Metabolites detected in soybean root-zone soil from saline-alkaline field soil (LC-MS, positive ion mode)

Soybeans were grown in trenches of naturally soda saline-alkaline farmland soil, with or without inoculation by the arbuscular mycorrhizal fungus Rhizophagus intraradices. Nylon mesh separated the rhizosphere, where the roots grew, from the hyphosphere, which only fungal hyphae could reach. Soil from both compartments was sampled at branching, pod development and pod maturity, and extracted for untargeted metabolomics. The list pools the compounds identified across all of these soils.

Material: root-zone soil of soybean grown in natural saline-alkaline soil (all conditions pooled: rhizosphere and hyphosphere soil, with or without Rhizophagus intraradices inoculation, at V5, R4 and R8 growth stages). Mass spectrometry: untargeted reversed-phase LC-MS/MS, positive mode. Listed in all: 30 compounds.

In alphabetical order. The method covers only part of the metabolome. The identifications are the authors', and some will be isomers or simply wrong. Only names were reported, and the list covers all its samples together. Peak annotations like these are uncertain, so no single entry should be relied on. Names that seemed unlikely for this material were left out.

- 4-Aminobenzoic acid
- 5'-Methylthioadenosine
- 6''-O-Malonyldaidzin
- 9,12,13-Trihydroxyoctadecenoic acid
- Adenosine
- Ala-Phe
- Asp-Ile
- Asp-Val
- beta-Alanine
- Cellobiose
- Cytidine
- Daidzin
- Deoxyadenosine
- Ectoine
- Glutamine
- Glycerophosphocholine
- Guanine
- Hypoxanthine
- Isoleucine
- Methionine
- Nicotinic acid
- Pipecolic acid
- Proline
- Succinic acid
- Thymidine
- Thymine
- Tryptophan
- Tyrosine
- Uric acid
- Valine

The isoflavone glucosides daidzin and 6''-O-malonyldaidzin are characteristic soybean products and probably reflect root exudation or root debris in the soil. Ectoine is a compatible solute made by halotolerant bacteria, which fits a saline soil community. Much of the rest is nucleosides, nucleobases, amino acids and short dipeptides that are common in microbial and plant turnover.